## TG 57:1

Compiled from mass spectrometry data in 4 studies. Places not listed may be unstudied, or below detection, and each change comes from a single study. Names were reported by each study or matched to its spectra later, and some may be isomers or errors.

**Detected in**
- breast milk (Homo sapiens) [1 study]
- blood plasma (Homo sapiens) [1 study]
- esophageal squamous cell carcinoma cells (Homo sapiens) [1 study]
- cultured cells (Mycolicibacterium smegmatis) [1 study]